PG 34:2

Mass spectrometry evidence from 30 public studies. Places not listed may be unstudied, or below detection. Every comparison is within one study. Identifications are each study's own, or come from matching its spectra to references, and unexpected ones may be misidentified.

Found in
* liver (Mus musculus) — 3 studies
* root (Arabidopsis thaliana) — 2 studies
* heart (Mus musculus) — 2 studies
* cultured cells (Pseudomonas aeruginosa) — 2 studies
* seed (Arabidopsis thaliana) — 1 study
* shoot (Arabidopsis thaliana) — 1 study
* seedling (Arabidopsis thaliana) — 1 study
* lung (Canis lupus familiaris) — 1 study
* lung (Canis lupus familiaris with Toxocara canis) — 1 study
* cultured cells (Chaetoceros tenuissimus) — 1 study
* fruit (Fragaria x ananassa) — 1 study
* skeletal muscle (Homo sapiens) — 1 study
* iPSC-derived brain organoids (Homo sapiens) — 1 study
* heart left ventricle (Homo sapiens) — 1 study
* THP-1 macrophages (Homo sapiens) — 1 study
* leaf (Medicago sativa) — 1 study
* gastrocnemius muscle (Mus musculus) — 1 study
* C2C12 cells (Mus musculus) — 1 study
* inner ear (Mus musculus) — 1 study
* brown adipose tissue (Mus musculus) — 1 study
* cerebral cortex (Mus musculus) — 1 study
* alveolar macrophages (Mus musculus) — 1 study
* cultured cells (Saccharomyces cerevisiae) — 1 study
* fruit pericarp (Solanum lycopersicum) — 1 study
* leaf (Solanum lycopersicum) — 1 study
* cultured cells (Sulfitobacter sp.) — 1 study
* flower (Vitex negundo) — 1 study
* stem (Vitex negundo) — 1 study
* leaf (Vitex negundo) — 1 study
* ocean water column (microbial community) — 1 study

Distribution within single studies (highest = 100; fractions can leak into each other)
* Vitex negundo: flower 100, leaf 57, stem 23

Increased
* 100 ng/ml tunicamycin vs 0.01% DMSO mock, wild type — roots of 14-day-old Arabidopsis thaliana seedlings grown in vitro — 1.9-fold (n=6)
* tunicamycin (100 ng/ml) vs DMSO, wild type — roots of 14-day-old Arabidopsis thaliana seedlings grown in vitro — 3-fold (n=6)
* tunicamycin (100 ng/ml) vs DMSO, ire1a ire1b double mutant — roots of 14-day-old Arabidopsis thaliana seedlings grown in vitro — 2.5-fold (n=6)
* tunicamycin (100 ng/ml) vs DMSO, IRE1A-complemented double mutant — roots of 14-day-old Arabidopsis thaliana seedlings grown in vitro — 2.1-fold (n=6)

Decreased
* Scd1 knockout vs wild type, both differentiated with 10 µM oleic acid — mouse C2C12 cells — 1.6-fold (n=3)
* IRE1B-complemented vs ire1a ire1b double mutant, both on tunicamycin — shoots of 14-day-old Arabidopsis thaliana seedlings grown in vitro — 1.8-fold (n=6)

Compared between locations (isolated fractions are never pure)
* flower vs stem — Vitex negundo — 4.7-fold higher (n=3)
* flower vs leaf — Vitex negundo — 1.6-fold higher (n=3)
* stem vs leaf — Vitex negundo — 2.6-fold lower (n=3)